Lipids identified in heads of adult male Drosophila melanogaster fed control or rotenone-containing food

Five-day-old male fruit flies were kept for seven days on agar-sucrose food containing either 0.1% DMSO or rotenone at 125, 250 or 500 µM. Rotenone is a pesticide that inhibits mitochondrial complex I and is used to model Parkinson-like degeneration of dopaminergic neurons. Heads were separated from bodies, and their lipids were extracted with chloroform and methanol and identified by reversed-phase LC-MS. This list gives the lipid names reported across all the diet groups together, without amounts.

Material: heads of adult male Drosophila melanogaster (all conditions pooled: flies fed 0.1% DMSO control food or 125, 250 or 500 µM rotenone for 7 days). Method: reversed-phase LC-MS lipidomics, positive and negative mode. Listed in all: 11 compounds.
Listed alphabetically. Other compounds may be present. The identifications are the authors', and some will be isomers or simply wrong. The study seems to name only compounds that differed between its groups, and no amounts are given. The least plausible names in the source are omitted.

  LPE 18:0
  PC 32:1
  PC 34:2
  PE 34:1
  PE 34:2
  PE 36:3
  Stearic acid
  TG 50:2
  TG 50:3
  TG 52:2
  TG 52:3

The identified species are phosphatidylethanolamines and phosphatidylcholines (with one lysophosphatidylethanolamine), triacylglycerols, and free stearic acid. Most of the acyl sums are 32 to 36 carbons for phospholipids and 50 to 52 carbons for triacylglycerols. The fly head holds fat body tissue as well as brain, which may account for some of the triacylglycerols.